**TG 17:0_34:2**

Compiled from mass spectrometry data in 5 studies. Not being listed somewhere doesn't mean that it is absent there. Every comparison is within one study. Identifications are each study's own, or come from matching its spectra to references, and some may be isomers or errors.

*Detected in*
* blood serum (Homo sapiens)  1 study
* blood plasma (Homo sapiens)  1 study
* breast cancer cell lines (Homo sapiens)  1 study
* EO771 cells (Mus musculus)  1 study
* blubber (Tursiops truncatus)  1 study

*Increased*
* palmitoleic acid (5 µM, 2 days) vs DMSO — mouse EO771 breast cancer cells — 5.7x (n=3)